# Polar metabolites in naive mouse splenic CD8+ T cells (HILIC negative-mode LC-MS)

CD8+ T cells were purified from the spleens of young adult C57BL/6J mice, with cells from several mice pooled per sample, and extracted before any stimulation. A fixed number of cells was washed once and split into polar and lipid fractions. The polar fraction was analysed by hydrophilic interaction chromatography with negative-mode mass spectrometry.

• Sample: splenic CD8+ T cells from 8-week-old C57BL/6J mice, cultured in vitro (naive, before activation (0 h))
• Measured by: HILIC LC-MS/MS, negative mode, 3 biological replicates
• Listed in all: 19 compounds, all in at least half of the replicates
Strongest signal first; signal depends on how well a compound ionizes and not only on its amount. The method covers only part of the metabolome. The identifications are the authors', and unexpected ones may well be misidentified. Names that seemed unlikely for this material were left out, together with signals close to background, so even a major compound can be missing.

| rank | name | found in |
| --- | --- | --- |
| 1 | Taurine | 3/3 |
| 2 | Aspartic acid | 3/3 |
| 3 | Threonic acid | 3/3 |
| 4 | Orotidine | 3/3 |
| 5 | Cholesterol sulfate | 3/3 |
| 6 | AMP | 3/3 |
| 7 | Inosine | 3/3 |
| 8 | ADP | 3/3 |
| 9 | Glutathione disulfide | 3/3 |
| 10 | UDP-N-acetylglucosamine | 3/3 |
| 11 | Ala-Val | 3/3 |
| 12 | cAMP | 2/3 |
| 13 | Hexose phosphate | 3/3 |
| 14 | UDP-hexose | 2/3 |
| 15 | UMP | 3/3 |
| 16 | Nicotinic acid | 3/3 |
| 17 | S-Adenosylhomocysteine | 3/3 |
| 18 | GMP | 3/3 |
| 19 | FAD | 2/3 |

Taurine and aspartic acid give by far the strongest signals, followed by threonic acid, orotidine and cholesterol sulfate. Adenine nucleotides, cAMP, UDP-sugars and S-adenosylhomocysteine appear at much lower intensity. Ionization efficiency differs between compounds, so this ranking compares signal strength rather than concentrations.